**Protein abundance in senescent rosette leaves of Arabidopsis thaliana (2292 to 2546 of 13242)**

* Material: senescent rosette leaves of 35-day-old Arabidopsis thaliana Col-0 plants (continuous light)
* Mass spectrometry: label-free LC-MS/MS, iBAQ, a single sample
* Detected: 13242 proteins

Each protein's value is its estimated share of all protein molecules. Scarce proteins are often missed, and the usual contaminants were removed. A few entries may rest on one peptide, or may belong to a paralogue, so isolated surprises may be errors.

gene	description	share (ppm)
DSK2A	Ubiquitin domain-containing protein DSK2a	59
RPL14A	Large ribosomal subunit protein eL14z	59
RPS9	Small ribosomal subunit protein uS9c	59
At1g56000	FAD/NAD(P)-binding oxidoreductase family protein	59
At5g65840	Thioredoxin superfamily protein	59
RFNR2	Ferredoxin--NADP reductase, root isozyme 2, chloroplastic	58
ITPK1	Inositol-tetrakisphosphate 1-kinase 1	58
SBE2.1	1,4-alpha-glucan-branching enzyme 2-1, chloroplastic/amyloplastic	58
STN8	Serine/threonine-protein kinase STN8, chloroplastic	58
SYP121	Syntaxin-121	58
FLA1	Fasciclin-like arabinogalactan protein 1	58
PRS5	Ribose-phosphate pyrophosphokinase 5, chloroplastic	58
At1g77670	At1g77670	58
CPFTSY	Cell division protein FtsY homolog, chloroplastic	58
At1g06690	Uncharacterized oxidoreductase At1g06690, chloroplastic	58
SYNO	Asparagine--tRNA ligase, chloroplastic/mitochondrial	58
At4g33625	At4g33625	58
PFP-ALPHA1	Pyrophosphate--fructose 6-phosphate 1-phosphotransferase subunit alpha 1	58
RTNLB3	Reticulon-like protein B3	58
PME12	Probable pectinesterase/pectinesterase inhibitor 12	58
GET3B	ATPase GET3B	58
VIK	Serine/threonine-protein kinase VIK	58
UGT72B3	UDP-glycosyltransferase 72B3	57
BGLU31	Beta-glucosidase 31	57
PSAE2	Photosystem I reaction center subunit IV B, chloroplastic	57
PTC52	Protochlorophyllide-dependent translocon component 52, chloroplastic	57
At5g66090	Cell wall integrity/stress response component	57
ISPH	4-hydroxy-3-methylbut-2-enyl diphosphate reductase, chloroplastic	57
HOZ	Non-canonical heme oxygenase HOZ, chloroplastic	57
AP1M2	AP-1 complex subunit mu-2	57
TUBA1	Tubulin alpha-1 chain	57
BRR2A	DExH-box ATP-dependent RNA helicase DExH12	57
TIC22	Protein TIC 22, chloroplastic	57
BASS2	Sodium/pyruvate cotransporter BASS2, chloroplastic	57
At5g51830	Probable fructokinase-7	57
BCE2	Lipoamide acyltransferase component of branched-chain alpha-keto acid dehydrogenase complex, mitochondrial	57
AKR4C9	NADPH-dependent aldo-keto reductase, chloroplastic	57
CAR8	Protein C2-DOMAIN ABA-RELATED 8	57
AHB2	Anaerobic nitrite reductase AHB2	57
At3g18860	Transducin family protein / WD-40 repeat family protein	57
AXR1	NEDD8-activating enzyme E1 regulatory subunit AXR1	57
PROC1	Pyrroline-5-carboxylate reductase	57
EXLA1	Expansin-like A1	57
FKFBP	6-phosphofructo-2-kinase/fructose-2,6-bisphosphatase	56
PP2AA3	Serine/threonine-protein phosphatase 2A 65 kDa regulatory subunit A gamma isoform	56
PDIL2-2	Protein disulfide-isomerase like 2-2	56
PRL1	Protein pleiotropic regulatory locus 1	56
NOP5-2	Probable nucleolar protein 5-2	56
MBD11	Methyl-CpG-binding domain-containing protein 11	56
HMT-2	Homocysteine S-methyltransferase 2	56
DRP1C	Phragmoplastin DRP1C	56
MKK2	Mitogen-activated protein kinase kinase 2	56
AXR4	Protein AUXIN RESPONSE 4	56
TPS7	Probable alpha,alpha-trehalose-phosphate synthase [UDP-forming] 7	56
CSP3	Cold shock domain-containing protein 3	56
EMB3003	Dihydrolipoyllysine-residue acetyltransferase component 5 of pyruvate dehydrogenase complex, chloroplastic	56
GGR	Heterodimeric geranylgeranyl pyrophosphate synthase small subunit, chloroplastic	56
ARF3	ADP-ribosylation factor 3	56
GSTU7	Glutathione S-transferase U7	56
HCF164	Thioredoxin-like protein HCF164, chloroplastic	56
PEX22	Peroxisome biogenesis protein 22	56
AGD5	ADP-ribosylation factor GTPase-activating protein AGD5	56
RHIP1	RGS1-HXK1-interacting protein 1	56
At1g10310	NADPH-dependent pterin aldehyde reductase	56
At5g58090	Glucan endo-1,3-beta-glucosidase 6	55
RTNLB4	Reticulon-like protein B4	55
TOM20-2	Mitochondrial import receptor subunit TOM20-2	55
accD	Acetyl-coenzyme A carboxylase carboxyl transferase subunit beta, chloroplastic	55
At2g21390	Coatomer subunit alpha-2	55
ndhU	NAD(P)H-quinone oxidoreductase subunit U, chloroplastic	55
VAMP714	Vesicle-associated membrane protein 714	55
DEGP2	Protease Do-like 2, chloroplastic	55
CLPP3	ATP-dependent Clp protease proteolytic subunit 3, chloroplastic	55
At5g59540	1-aminocyclopropane-1-carboxylate oxidase homolog 12	55
UGT71C3	UDP-glycosyltransferase 71C3	55
PAP29	Probable inactive purple acid phosphatase 29	55
AKHSDH1	Bifunctional aspartokinase/homoserine dehydrogenase 1, chloroplastic	55
HMGCL	Hydroxymethylglutaryl-CoA lyase, mitochondrial	55
LTL1	GDSL esterase/lipase LTL1	55
FIS1B	Mitochondrial fission 1 protein B	55
At1g63660	GMP synthase [glutamine-hydrolyzing]	55
ISU1	Iron-sulfur cluster assembly protein 1	55
ERABP1	Auxin-binding protein 1	55
At1g59960	NADP-dependent oxidoreductase domain-containing protein	55
CPN60B3	Chaperonin 60 subunit beta 3, chloroplastic	55
CSLG3	Cellulose synthase-like protein G3	54
TIG	Trigger factor-like protein TIG, Chloroplastic	54
AGO4	Protein argonaute 4	54
RHM1	Trifunctional UDP-glucose 4,6-dehydratase/UDP-4-keto-6-deoxy-D-glucose 3,5-epimerase/UDP-4-keto-L-rhamnose-reductase RHM1	54
At1g52780	RING-type E3 ubiquitin transferase	54
MTN1	5'-methylthioadenosine nucleosidase	54
CML41	Probable calcium-binding protein CML41	54
At5g40020	Thaumatin-like protein	54
AT1G65540		54
At5g36230	ARM repeat superfamily protein	54
AT4G38350		54
RER2	Protein RETICULATA-RELATED 2, chloroplastic	54
KDSA1	2-dehydro-3-deoxyphosphooctonate aldolase 1	54
At2g28790	Pathogenesis-related thaumatin superfamily protein	54
DJ1F	DJ-1 protein homolog F	54
At4g29590	S-adenosyl-L-methionine-dependent methyltransferases superfamily protein	54
HHP4	Heptahelical transmembrane protein 4	54
IPK2b	Inositol polyphosphate multikinase beta	54
RABB1B	Ras-related protein RABB1b	54
UGT85A2	UDP-glycosyltransferase 85A2	54
SYT5	Synaptotagmin-5	54
ENODL14	Early nodulin-like protein 14	54
At3g04830	ER membrane protein complex subunit 2	54
ACA1	Calcium-transporting ATPase 1	54
TSN2	Ribonuclease TUDOR 2	54
PER57	Peroxidase 57	54
PEX11C	Peroxisomal membrane protein 11C	54
FUC95A	Alpha-L-fucosidase 2	54
PSP	Phosphoserine phosphatase, chloroplastic	54
ENO1	Enolase 1, chloroplastic	53
SEC221	25.3 kDa vesicle transport protein SEC22-1	53
DDB1A	DNA damage-binding protein 1a	53
At5g27760	(thale cress) hypothetical protein	53
At2g37690	phosphoribosylaminoimidazole carboxylase	53
At4g03200	Uncharacterized protein At4g03200	53
PAE3	Pectin acetylesterase 3	53
TOC33	Translocase of chloroplast 33, chloroplastic	53
FOLD1	Bifunctional protein FolD 1, mitochondrial	53
At1g66680	AR401	53
BIG5	Brefeldin A-inhibited guanine nucleotide-exchange protein 5	53
At5g64460	Phosphoglycerate mutase-like protein 1	53
PRA1B2	PRA1 family protein B2	53
PP16-1	16 kDa phloem protein 1	53
At4g23730	glucose-6-phosphate 1-epimerase	53
At4g28440	Uncharacterized protein At4g28440	53
AT3G56430		53
At5g20660	Zn-dependent exopeptidases superfamily protein	53
At4g15545	Uncharacterized protein At4g15545	53
At5g09620	Octicosapeptide/Phox/Bem1p family protein	53
SYP71	Syntaxin-71	53
UGT80A2	Sterol 3-beta-glucosyltransferase UGT80A2	53
PTAC5	Protein disulfide isomerase pTAC5, chloroplastic	53
GRF8	14-3-3-like protein G-BOX factor 14 kappa	53
At1g06620	1-aminocyclopropane-1-carboxylate oxidase homolog 1	53
At5g02050	At5g02050	53
AT3G11070		53
At3g54440	beta-galactosidase	53
NUP98A	Nuclear pore complex protein NUP98A	53
PGDH3	D-3-phosphoglycerate dehydrogenase 3, chloroplastic	53
At4g13350	Uncharacterized protein AT4g13350	53
ARP7	Actin-related protein 7	52
PKP2	Plastidial pyruvate kinase 2	52
ENO3	Cytosolic enolase 3	52
At5g62930	GDSL esterase/lipase At5g62930	52
At5g48220	indole-3-glycerol-phosphate synthase	52
SIP1-1	Aquaporin SIP1-1	52
MFP1	MAR-binding filament-like protein 1	52
At1g64680	At1g64680	52
PUR7	Phosphoribosylaminoimidazole-succinocarboxamide synthase, chloroplastic	52
VIP3	WD repeat-containing protein VIP3	52
PIRL9	Plant intracellular Ras-group-related LRR protein 9	52
ATARFC1		52
At4g23470	PLAC8 family protein	52
SCPL11	Serine carboxypeptidase-like 11	52
SCPL50	Serine carboxypeptidase-like 50	52
At1g71480	Nuclear transport factor 2 (NTF2) family protein	52
PUX4	Plant UBX domain-containing protein 4	52
At4g39150	AT4g39150/T22F8_50	52
At1g28660	GDSL esterase/lipase At1g28660	52
At1g63290	Ribulose-phosphate 3-epimerase	52
SDH2-2	Succinate dehydrogenase [ubiquinone] iron-sulfur subunit 2, mitochondrial	52
WLIM1	LIM domain-containing protein WLIM1	52
At5g10780	ER membrane protein complex subunit 4	52
CARK1	Receptor-like cytoplasmic kinase 1	52
VIPP1	Membrane-associated protein VIPP1, chloroplastic	52
VHA-d1	V-type proton ATPase subunit d1	52
ABCC14	ABC transporter C family member 14	52
At3g07568	(thale cress) hypothetical protein	52
AOX1B	Ubiquinol oxidase 1b, mitochondrial	51
AAE5	Probable acyl-activating enzyme 5, peroxisomal	51
DPL1	Sphingosine-1-phosphate lyase	51
At1g64950	Cytochrome P450	51
PER22	Peroxidase 22	51
FOX3	Berberine bridge enzyme-like 5	51
SDR	Tropinone reductase homolog At2g29360	51
FFC	Signal recognition particle subunit SRP54, chloroplastic	51
DLD	D-lactate dehydrogenase [cytochrome], mitochondrial	51
SGPP	Haloacid dehalogenase-like hydrolase domain-containing protein Sgpp	51
U2AF65A	Splicing factor U2af large subunit A	51
KEA1	K(+) efflux antiporter 1, chloroplastic	51
At4g02860	Uncharacterized protein At4g02860	51
NTF2	Nuclear transport factor 2	51
PMRT15	Protein arginine N-methyltransferase 1.5	51
NRPB3	DNA-directed RNA polymerases II, IV and V subunit 3	51
EMB2731	ER membrane protein complex subunit 8/9 homolog	51
At4g20840	Berberine bridge enzyme-like 21	51
RABF1	Ras-related protein RABF1	51
At5g44390	Berberine bridge enzyme-like 25	51
AT4G39960		51
CINV1	Alkaline/neutral invertase CINV1	51
CBSCBSPB4		51
ECI2	Enoyl-CoA delta isomerase 2, peroxisomal	51
At4g29670	Thioredoxin-like 2-2, chloroplastic	51
At4g39280	Phenylalanine--tRNA ligase alpha subunit, cytoplasmic	50
LARP6A	La-related protein 6A	50
PP2AA1	Serine/threonine-protein phosphatase 2A 65 kDa regulatory subunit A alpha isoform	50
PER47	Peroxidase 47	50
2ODDC23.1	Homoarginine-6-hydroxylase 2-ODD-C23.1	50
At2g15220	Plant basic secretory protein (BSP) family protein	50
NCA1	Protein NCA1	50
TDX	TPR repeat-containing thioredoxin TDX	50
AT2G18740		50
PECT1	Ethanolamine-phosphate cytidylyltransferase	50
PER23	Peroxidase 23	50
PAP11	Probable plastid-lipid-associated protein 11, chloroplastic	50
At5g50380	Exocyst subunit Exo70 family protein	50
At3g02760	Histidine--tRNA ligase, cytoplasmic	50
VSR7	Vacuolar-sorting receptor 7	50
ACT1		50
RPL5B	Large ribosomal subunit protein uL18y	50
PEX7	Peroxisome biogenesis protein 7	50
GLO5	Glycolate oxidase 3	50
LON1	Lon protease homolog 1, mitochondrial	50
At1g50450	Saccharopine dehydrogenase NADP binding domain-containing protein	50
TPR4		50
TIM23-2	Mitochondrial import inner membrane translocase subunit TIM23-2	50
BAG4	BAG family molecular chaperone regulator 4	50
FTIP4	FT-interacting protein 4	50
At2g20490	H/ACA ribonucleoprotein complex subunit 3-like protein	50
CYP18-2	Peptidyl-prolyl cis-trans isomerase CYP18-2	49
RABA2C	Ras-related protein RABA2c	49
UGT71C4	Flavonol 3-O-glucosyltransferase UGT71C4	49
UGT74D1	UDP-glycosyltransferase 74D1	49
At4g12590	ER membrane protein complex subunit 3	49
At1g70570	Anthranilate phosphoribosyltransferase	49
HOP1	Hsp70-Hsp90 organizing protein 1	49
At5g22880	Histone H2B.10	49
RPL24B	Large ribosomal subunit protein eL24y	49
RZ1A	Glycine-rich RNA-binding protein RZ1A	49
At3g07570	Cytochrome b561 and DOMON domain-containing protein At3g07570	49
At5g42850	Thioredoxin-like protein Clot	49
RPL21	Large ribosomal subunit protein bL21c	49
FBA4	Fructose-bisphosphate aldolase 4, cytosolic	49
RNS2	Ribonuclease 2	49
TET8	Tetraspanin-8	49
BGLU10	Beta-glucosidase 10	49
OEP64	Outer envelope protein 64, chloroplastic	49
SFP1	Sugar transporter ERD6-like 17	49
DBP	Remorin	49
RPN9B	26S proteasome non-ATPase regulatory subunit 13 homolog B	49
CAND1	Cullin-associated NEDD8-dissociated protein 1	49
SHL	Chromatin remodeling protein SHL	49
At3g14220	GDSL esterase/lipase At3g14220	49
PP2A1	Serine/threonine-protein phosphatase PP2A-1 catalytic subunit	49
CLPR1	ATP-dependent Clp protease proteolytic subunit-related protein 1, chloroplastic	49
SEC23B	Protein transport protein SEC23 B	49
At5g67630	RuvB-like helicase	49
HISN7	Bifunctional phosphatase IMPL2, chloroplastic	49
ATG3	Autophagy-related protein 3	48
ABCB25	ABC transporter B family member 25, mitochondrial	48